GC-MS metabolite profile of whole Lemna paucicostata plants given coronatine late in culture versus untreated plants

Whole duckweed plants (Lemna paucicostata, also called Lemna aequinoctialis) were grown in liquid half-strength Murashige and Skoog medium with sucrose and the cytokinin benzylaminopurine. Coronatine, a toxin made by Pseudomonas syringae, mimics the active jasmonate hormone jasmonoyl-isoleucine and switches on jasmonate-dependent defence and secondary metabolism. Here it was added at 1 µM on day 28, around the start of stationary phase, and plants were harvested on day 32 alongside untreated plants. Freeze-dried methanol extracts were methoximated, silylated and analysed by GC-MS.

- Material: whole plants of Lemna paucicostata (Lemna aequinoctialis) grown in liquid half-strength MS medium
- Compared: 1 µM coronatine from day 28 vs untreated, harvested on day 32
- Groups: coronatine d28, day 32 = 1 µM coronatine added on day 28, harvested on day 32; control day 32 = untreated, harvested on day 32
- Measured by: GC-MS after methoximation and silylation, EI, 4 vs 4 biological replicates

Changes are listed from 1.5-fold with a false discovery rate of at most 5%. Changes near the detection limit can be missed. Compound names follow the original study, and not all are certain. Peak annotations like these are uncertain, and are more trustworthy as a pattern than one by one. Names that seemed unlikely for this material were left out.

Of 44 compounds compared, 2 were higher and 5 lower in “coronatine d28, day 32” than in “control day 32”.

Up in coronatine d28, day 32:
Succinic acid: 1.8-fold, 4/4 agree, q=0.02; myo-Inositol: 1.6-fold, 4/4 agree, q=0.04.

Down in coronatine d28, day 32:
Pyroglutamic acid: 2.1-fold, 4/4 agree, q=0.0007; Glycine: 2-fold, 4/4 agree, q=0.005; Erythronic acid: 1.9-fold, 4/4 agree, q=0.001; Ascorbic acid: 1.9-fold, 4/4 agree, q=0.001; Inositol 1-phosphate: 1.9-fold, 4/4 agree, q=0.02.

Few of the measured compounds differed, and those that did are central metabolites, not defence products. Succinic acid and myo-inositol were higher, while pyroglutamic acid, glycine, ascorbic acid, erythronic acid and inositol 1-phosphate were lower. Pyroglutamic acid can also form from glutamine or glutamate during derivatization, so its level may not reflect the amount in the plant.